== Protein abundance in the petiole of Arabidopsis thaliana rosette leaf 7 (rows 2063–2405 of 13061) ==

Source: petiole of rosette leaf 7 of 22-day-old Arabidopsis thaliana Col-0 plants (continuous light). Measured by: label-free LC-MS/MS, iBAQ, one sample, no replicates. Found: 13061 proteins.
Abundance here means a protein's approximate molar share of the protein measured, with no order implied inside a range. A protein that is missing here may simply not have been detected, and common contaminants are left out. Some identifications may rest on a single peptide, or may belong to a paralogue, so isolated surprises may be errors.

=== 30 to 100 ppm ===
4CL1 (4-coumarate--CoA ligase 1); 4CLL7 (4-coumarate--CoA ligase-like 7); AAP19-1 (AP-1 complex subunit sigma-1); AAPT2 (Choline/ethanolaminephosphotransferase 2); AARE (Acylamino-acid-releasing enzyme); AATP1 (ADP,ATP carrier protein 1, chloroplastic); ABCF3 (ABC transporter F family member 3); ACA4 (Calcium-transporting ATPase 4, plasma membrane-type); ACLB-1 (ATP-citrate synthase beta chain protein 1); AER (NADPH-dependent oxidoreductase 2-alkenal reductase); AKHSDH2 (Bifunctional aspartokinase/homoserine dehydrogenase 2, chloroplastic); ALT3 (Acyl-acyl carrier protein thioesterase ATL3, chloroplastic); ALY1 (THO complex subunit 4A); AP4M (AP-4 complex subunit mu); APL3 (Glucose-1-phosphate adenylyltransferase large subunit 3, chloroplastic); APP2 (Aminopeptidase P2); APR3 (5'-adenylylsulfate reductase 3, chloroplastic); At1g05350 (Ubiquitin-like modifier-activating enzyme 5); At1g09490 (NAD-dependent epimerase/dehydratase domain-containing protein); At1g10510 (Emb2004); At1g12800 (Uncharacterized protein At1g12800); AT1G13340; At1g14450 (NADH dehydrogenase [ubiquinone] 1 beta subcomplex subunit 3-B); At1g15730 (At1g15730/F7H2_7); AT1G20220; AT1G20225; At1g21850 (Sks8); At1g24050 (At1g24050/T23E23_11); At1g27020 (2-oxoadipate dioxygenase/decarboxylase); At1g29040 (50S ribosomal protein L34).
At1g31850 (Probable methyltransferase PMT20); At1g33490 (E3 ubiquitin-protein ligase); At1g33810 (Uncharacterized protein); At1g33811 (GDSL esterase/lipase At1g33811); At1g35420 (Carboxymethylenebutenolidase homolog); At1g43190 (Polypyrimidine tract-binding protein homolog 3); At1g43560 (Thioredoxin Y2, chloroplastic); At1g44835 (YbaK/aminoacyl-tRNA synthetase-associated domain-containing protein); AT1G48860; At1g50380 (Prolyl endopeptidase); At1g52600 (Signal peptidase complex catalytic subunit SEC11); At1g54220 (Dihydrolipoyllysine-residue acetyltransferase component 3 of pyruvate dehydrogenase complex, mitochondrial); At1g54690 (Probable histone H2AXb); At1g56000 (FAD/NAD(P)-binding oxidoreductase family protein); At1g57770 (FAD/NAD(P)-binding oxidoreductase family protein); At1g59960 (NADP-dependent oxidoreductase domain-containing protein); At1g60000 (AT1G60000 protein); At1g62640 (Beta-ketoacyl-[acyl-carrier-protein] synthase III, chloroplastic); At1g64330 (At1g64330); At1g64650 (Molybdate-anion transporter); At1g67350 (At1g67350); At1g69460 (Transmembrane emp24 domain-containing protein p24delta10); At1g71840 (Transducin family protein / WD-40 repeat family protein); At1g72910 (Disease resistance protein, putative); At1g73110 (Ribulose bisphosphate carboxylase/oxygenase activase, chloroplastic); At1g76140 (Prolyl endopeptidase); At1g76810 (Translation initiation factor IF-2 like protein); At1g78150 ((thale cress) hypothetical protein); At1g78915 (At1g78915); At1g80640 (Probable receptor-like protein kinase At1g80640).
AT2G04280; At2g24280 (Alpha/beta-Hydrolases superfamily protein); At2g24860 (At2g24860/F27C12.22); At2g25280 (Protein MEMO1); At2g30695 (peptidylprolyl isomerase); At2g32580 (Transmembrane protein, putative (DUF1068)); At2g35010 (Thioredoxin O1, mitochondrial); At2g35830 (AT2G35830 protein); At2g36145 (Expressed protein); At2g40600 (Appr-1-p processing enzyme family protein); At2g45640 (Histone deacetylase complex subunit SAP18); At2g47970 (NPL4-like protein 2); At3g02770 (Putative 4-hydroxy-4-methyl-2-oxoglutarate aldolase 1); At3g03150 ((thale cress) hypothetical protein); AT3G07720; At3g08943 (ARM repeat superfamily protein); At3g15090 (AT3g15090/K15M2_24); At3g15110 (At3g15110); At3g19010 (Fe2OG dioxygenase domain-containing protein); At3g19320 (Leucine-rich repeat (LRR) family protein); At3g26720 (Alpha-mannosidase At3g26720); At3g29185 (Uncharacterized protein At3g29185); At3g32930 (6,7-dimethyl-8-ribityllumazine synthase); At3g43540 (Initiation factor 4F subunit (DUF1350)); At3g44620 (acid phosphatase); At3g47560 (Alpha/beta-Hydrolases superfamily protein); At3g47590 (Alpha/beta-Hydrolases superfamily protein); At3g50520 (Phosphoglycerate mutase-like protein 4); At3g59020 (Importin beta-like SAD2 homolog); At3g59980 ((thale cress) hypothetical protein).
At3g60340 (Palmitoyl-protein thioesterase 1); At3g60440 (Phosphoglycerate mutase family protein); At3g61200 (Thioesterase domain-containing protein); AT3G61540; At4g00585 (Transmembrane protein); At4g01897 (At4g01897); At4g15545 (Uncharacterized protein At4g15545); At4g16260 (Probable glucan endo-1,3-beta-glucosidase At4g16260); At4g16380 (Heavy metal transport/detoxification superfamily protein); At4g23730 (glucose-6-phosphate 1-epimerase); At4g34920 (Phosphatidylinositol-specific phospholipase C X domain-containing protein); At4g35360 (Pantothenate kinase); AT4G39960; At5g02050 (At5g02050); At5g02940 (Putative ion channel POLLUX-like 1); At5g08160 (non-specific serine/threonine protein kinase); At5g08180 (H/ACA ribonucleoprotein complex subunit 2-like protein); At5g11680 (Classical AGP protein); At5g11900 (Translation machinery-associated protein 22); At5g12940 (Leucine-rich repeat-containing N-terminal plant-type domain-containing protein); At5g14285 (TLC domain-containing protein At5g14285); At5g16010 (3-oxo-5-alpha-steroid 4-dehydrogenase family protein); At5g16400 (Thioredoxin F2, chloroplastic); At5g16590 (Probable inactive receptor kinase At5g16590); At5g18420 (CCR4-NOT transcription complex subunit 11); At5g19240 (Uncharacterized GPI-anchored protein At5g19240); AT5G19290; At5g23890 (AT5G23890 protein); At5g24710 (Uncharacterized protein At5g24710); At5g39590 ((thale cress) hypothetical protein).
AT5G42070; At5g47840 (Adenylate kinase 2, chloroplastic); At5g48960 (HAD-superfamily hydrolase, subfamily IG, 5'-nucleotidase); At5g51830 (Probable fructokinase-7); At5g56420 (F-box/FBD/LRR-repeat protein At5g56420); At5g58030 (Trafficking protein particle complex subunit); At5g61970 (Signal recognition particle subunit SRP68); At5g62340 ((thale cress) hypothetical protein); At5g62930 (GDSL esterase/lipase At5g62930); ATTI6 (Defensin-like protein 197); AXR4 (Protein AUXIN RESPONSE 4); B'KAPPA (Serine/threonine protein phosphatase 2A 57 kDa regulatory subunit B' kappa isoform); BGAL2 (Beta-galactosidase 2); BHLH80 (Transcription factor bHLH80); BIG5 (Brefeldin A-inhibited guanine nucleotide-exchange protein 5); BOB1 (Protein BOBBER 1); CAD5 (Cinnamyl alcohol dehydrogenase 5); CATHB2 (Cathepsin B-like protease 2); CB5-A (Cytochrome b5 isoform A); CCT6A (T-complex protein 1 subunit zeta 1); CDA1 (Cytidine deaminase 1); CDC25 (Dual specificity phosphatase Cdc25); CGR3 (Probable pectin methylesterase CGR3); CHC1 (Clathrin heavy chain 1); CKA4 (Casein kinase II subunit alpha-4, chloroplastic); CLSC5 (Probable methyltransferase At1g29790); CPA (N-carbamoylputrescine amidase); CPFTSY (Cell division protein FtsY homolog, chloroplastic); CPN60B3 (Chaperonin 60 subunit beta 3, chloroplastic); CSI1 (Protein CELLULOSE SYNTHASE INTERACTIVE 1).
CSP1 (Cold shock protein 1); CTL1 (Chitinase-like protein 1); CXXS1 (Thioredoxin-like protein CXXS1); CYB561A (Transmembrane ascorbate ferrireductase 1); CYC1-2 (Cytochrome c1 2, heme protein, mitochondrial); CYP21-4 (Peptidyl-prolyl cis-trans isomerase CYP21-4); CYP22 (Peptidyl-prolyl cis-trans isomerase CYP22); CYP71B28 (Cytochrome P450 71B28); CYP84A1 (Cytochrome P450 84A1); CYP97B3 (Cytochrome P450 97B3, chloroplastic); CYP97C1 (Carotene epsilon-monooxygenase, chloroplastic); CYSD1 (Bifunctional L-3-cyanoalanine synthase/cysteine synthase D1); DBP (Remorin); DDB1A (DNA damage-binding protein 1a); DEGP8 (Protease Do-like 8, chloroplastic); DHAR2 (Glutathione S-transferase DHAR2); DRG3 (Developmentally-regulated G-protein 3); DWF5 (7-dehydrocholesterol reductase); ECH2 (Enoyl-CoA hydratase 2, peroxisomal); ECI2 (Enoyl-CoA delta isomerase 2, peroxisomal); ECR1 (NEDD8-activating enzyme E1 catalytic subunit); EMB2247 (Valine--tRNA ligase, chloroplastic/mitochondrial 2); EMB2731 (ER membrane protein complex subunit 8/9 homolog); ENO1 (Enolase 1, chloroplastic); ENO3 (Cytosolic enolase 3); ERD3 (Probable methyltransferase PMT21); ERD7 (Protein EARLY-RESPONSIVE TO DEHYDRATION 7, chloroplastic); ERDJ2A (DnaJ protein ERDJ2A); EXPB3 (Expansin-B3); FAD7 (sn-2 acyl-lipid omega-3 desaturase (ferredoxin), chloroplastic).
FDC2 (Ferredoxin C 2, chloroplastic); FKBP16-1 (Peptidyl-prolyl cis-trans isomerase FKBP16-1, chloroplastic); FKBP20-2 (Peptidyl-prolyl cis-trans isomerase FKBP20-2, chloroplastic); FLU (Protein FLUORESCENT IN BLUE LIGHT, chloroplastic); FPS1 (Farnesyl pyrophosphate synthase 1, mitochondrial); FSD2 (Superoxide dismutase [Fe] 2, chloroplastic); G6PD5 (Glucose-6-phosphate 1-dehydrogenase 5, cytoplasmic); GAE1 (UDP-glucuronate 4-epimerase 1); GAPCP1 (Glyceraldehyde-3-phosphate dehydrogenase GAPCP1, chloroplastic); GAUT9 (Probable galacturonosyltransferase 9); GDPDL4 (Glycerophosphodiester phosphodiesterase GDPDL4); GER2 (Putative GDP-L-fucose synthase 2); GET3B (ATPase GET3B); GLCNAC1PUT1 (UDP-N-acetylglucosamine diphosphorylase 1); GLUTRBP (Glutamyl-tRNA reductase-binding protein, chloroplastic); GPX8 (Probable glutathione peroxidase 8); GRF8 (14-3-3-like protein G-BOX factor 14 kappa); GRP3 (Glycine-rich protein 3); GYRA (DNA gyrase subunit A, chloroplastic/mitochondrial); HAT (Zinc finger BED domain-containing protein DAYSLEEPER); HCF164 (Thioredoxin-like protein HCF164, chloroplastic); HDT2 (Histone deacetylase HDT2); HEXO3 (Beta-hexosaminidase 3); HIPL2 (HIPL2 protein); HIR2 (Hypersensitive-induced response protein 2); HISN2 (Histidine biosynthesis bifunctional protein hisIE, chloroplastic); HIT4 (Protein HEAT INTOLERANT 4); HMGB2 (High mobility group B protein 2); HO1 (Heme oxygenase 1, chloroplastic); HXK2 (Hexokinase-2).
IDH6 (Isocitrate dehydrogenase [NAD] catalytic subunit 6, mitochondrial); IF3-4 (Translation initiation factor IF3-4, chloroplastic); IPI:F1; IPK2b (Inositol polyphosphate multikinase beta); IPMS1 (2-isopropylmalate synthase 1, chloroplastic); IPS3 (Probable inositol 3-phosphate synthase isozyme 3); ISU1 (Iron-sulfur cluster assembly protein 1); LBD1 (LOB domain-containing protein 1); LKHA4 (Leucine aminopeptidase); LOG8 (Cytokinin riboside 5'-monophosphate phosphoribohydrolase LOG8); LRK10L-2.6 (Protein SUPPRESSOR OF NPR1-1 CONSTITUTIVE 4); LSF1 (Phosphoglucan phosphatase LSF1, chloroplastic); LSF2 (Phosphoglucan phosphatase LSF2, chloroplastic); MAGO (Protein mago nashi homolog); MAM3 (Methylthioalkylmalate synthase 3, chloroplastic); MAP1A (Methionine aminopeptidase 1A); MBD10 (Methyl-CpG-binding domain-containing protein 10); MDAR4 (Monodehydroascorbate reductase 4, peroxisomal); MDH2 (Malate dehydrogenase 2, cytoplasmic); MKK2 (Mitogen-activated protein kinase kinase 2); MRF3 (MA3 DOMAIN-CONTAINING TRANSLATION REGULATORY FACTOR 3); MSI4 (WD-40 repeat-containing protein MSI4); MSR2 (Protein MANNAN SYNTHESIS-RELATED 2); MSRB1 (Peptide methionine sulfoxide reductase B1, chloroplastic); NAA10 (N-terminal acetyltransferase A complex catalytic subunit NAA10); NAI2 (TSA1-like protein); NBP35 (Cytosolic Fe-S cluster assembly factor NBP35); NCA1 (Protein NCA1); ndhN (NAD(P)H-quinone oxidoreductase subunit N, chloroplastic); NFS2 (Cysteine desulfurase 1, chloroplastic).
NQR; NTR1 (Thioredoxin reductase 1, mitochondrial); OEP64 (Outer envelope protein 64, chloroplastic); OHP2 (Light-harvesting complex-like protein OHP2, chloroplastic); OTU2 (OVARIAN TUMOR DOMAIN-containing deubiquitinating enzyme 2); OVA2 (Isoleucine--tRNA ligase, chloroplastic/mitochondrial); OVA5 (Lysine--tRNA ligase, chloroplastic/mitochondrial); OVA7 (Serine--tRNA ligase, chloroplastic/mitochondrial); P2 (NADP-dependent alkenal double bond reductase P2); P4H2 (Prolyl 4-hydroxylase 2); PAE3 (Pectin acetylesterase 3); PAF2 (Proteasome subunit alpha type-1-B); PAP12 (Fe(3+)-Zn(2+) purple acid phosphatase 12); PAP13 (Probable plastid-lipid-associated protein 13, chloroplastic); PAP2 (Probable plastid-lipid-associated protein 2, chloroplastic); PAP9 (Probable plastid-lipid-associated protein 9, chloroplastic); PAT (Bifunctional aspartate aminotransferase and glutamate/aspartate-prephenate aminotransferase); PDF1B (Peptide deformylase 1B, chloroplastic/mitochondrial); PDF2.2 (Defensin-like protein 2); PDIL1-6 (Protein disulfide isomerase-like 1-6); PDX12 (Pyridoxal 5'-phosphate synthase-like subunit PDX1.2); PER31 (Peroxidase 31); PEX11E (Peroxisomal membrane protein 11E); PFK3 (ATP-dependent 6-phosphofructokinase 3); PGL3 (6-phosphogluconolactonase 3, chloroplastic); PGL5 (Probable 6-phosphogluconolactonase 5); PHOS32 (Universal stress protein PHOS32); PHOT2 (Phototropin-2); PKP3 (Plastidial pyruvate kinase 3, chloroplastic); PME61 (Probable pectinesterase/pectinesterase inhibitor 61).
PPA5 (Soluble inorganic pyrophosphatase 5); PPC4-2 (Probable protein phosphatase 2C 21); PPH1 (Protein phosphatase 2C 57); PPOX2 (Protoporphyrinogen oxidase 2, chloroplastic/mitochondrial); PRA1B4 (PRA1 family protein B4); PRF5 (Profilin-5); PRMT13 (Probable histone-arginine methyltransferase 1.3); PROC1 (Pyrroline-5-carboxylate reductase); PRP19A (Pre-mRNA-processing factor 19 homolog 1); PSP (Phosphoserine phosphatase, chloroplastic); PUR2 (Phosphoribosylamine--glycine ligase, chloroplastic); PUR5 (Phosphoribosylformylglycinamidine cyclo-ligase, chloroplastic); PXG3 (Probable peroxygenase 3); PYRB (Aspartate carbamoyltransferase, chloroplastic); QPT (Nicotinate-nucleotide pyrophosphorylase [carboxylating], chloroplastic); QUA3 (Probable pectin methyltransferase QUA3); RACK1B (Small ribosomal subunit protein RACK1y); RANGAP1 (RAN GTPase-activating protein 1); RD19A (Cysteine protease RD19A); RE (Protein RETICULATA, chloroplastic); RFNR2 (Ferredoxin--NADP reductase, root isozyme 2, chloroplastic); RHON1 (Rho-N domain-containing protein 1, chloroplastic); RPL10AB (Large ribosomal subunit protein uL1y); RPL19B (Large ribosomal subunit protein eL19z); RPL24A (Large ribosomal subunit protein eL24z); rpl33 (Large ribosomal subunit protein bL33c); RPL7AA (Large ribosomal subunit protein eL8z); RPS21B (Small ribosomal subunit protein eS21z); RPT2 (Root phototropism protein 2); RSZ22 (Serine/arginine-rich splicing factor RSZ22).
RTNLB4 (Reticulon-like protein B4); RTNLB5 (Reticulon-like protein B5); RZ1A (Glycine-rich RNA-binding protein RZ1A); SAT3 (Serine acetyltransferase 3, mitochondrial); SAT5 (Serine acetyltransferase 5); SBT1.6 (Subtilisin-like protease SBT1.6); SBT2.6 (Subtilisin-like protease SBT2.6); SCPL11 (Serine carboxypeptidase-like 11); SEC221 (25.3 kDa vesicle transport protein SEC22-1); SPP (Stromal processing peptidase, chloroplastic); SRC2 (Protein SRC2 homolog); SRK2A (Serine/threonine-protein kinase SRK2A); SRP-54C (Signal recognition particle subunit SRP54 3); SRP19 (Signal recognition particle 19 kDa protein); SSL9 (Protein STRICTOSIDINE SYNTHASE-LIKE 9); STL2P (SEC12-like protein 2); SUN1 (SUN domain-containing protein 1); SYCO (Cysteine--tRNA ligase, chloroplastic/mitochondrial); SYNO (Asparagine--tRNA ligase, chloroplastic/mitochondrial); SYP121 (Syntaxin-121); SYP22 (Syntaxin-22); SYP71 (Syntaxin-71); TATA (Sec-independent protein translocase protein TATA, chloroplastic); TMN7 (Transmembrane 9 superfamily member 7); TMN8 (Transmembrane 9 superfamily member 8); TOL1 (TOM1-like protein 1); TOM20-2 (Mitochondrial import receptor subunit TOM20-2); TPL (Protein TOPLESS); TPR4; TPS7 (Probable alpha,alpha-trehalose-phosphate synthase [UDP-forming] 7).
TS2 (Threonine synthase 2, chloroplastic); TUBA1 (Tubulin alpha-1 chain); UBC13 (Ubiquitin-conjugating enzyme E2 13); UBC4 (Ubiquitin-conjugating enzyme E2 4); UBC7 (Ubiquitin-conjugating enzyme E2 7); UGT71B1 (UDP-glycosyltransferase 71B1); UGT79B2 (UDP-glycosyltransferase 79B2); UROS (Uroporphyrinogen-III synthase, chloroplastic); UXS1 (UDP-glucuronic acid decarboxylase 1); VAMP726 (Putative vesicle-associated membrane protein 726); VIP3 (WD repeat-containing protein VIP3); XBCP3; XCP2 (Cysteine protease XCP2).